# Ursodeoxycholic acid sulfate

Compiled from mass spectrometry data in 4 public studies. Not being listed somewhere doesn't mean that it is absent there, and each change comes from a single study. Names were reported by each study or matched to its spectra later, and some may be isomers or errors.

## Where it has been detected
* feces (Felis catus); 1 study
* meconium (Homo sapiens); 1 study
* cecal content (Rattus norvegicus); 1 study

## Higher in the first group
* transplant recipients without GvHD (day 90) vs healthy sibling donors [EDTA blood plasma of adults]: 2-fold (n=31)
* transplant recipients at acute GvHD onset vs healthy sibling donors [EDTA blood plasma of adults]: 20-fold (n=12)
* transplant recipients without GVHD (day 90) vs healthy sibling donors [human EDTA blood plasma from adults in HLA-identical sibling stem cell transplant pairs]: 37-fold (n=30)
* transplant recipients at acute GVHD onset vs healthy sibling donors [human EDTA blood plasma from adults in HLA-identical sibling stem cell transplant pairs]: 34-fold (n=26)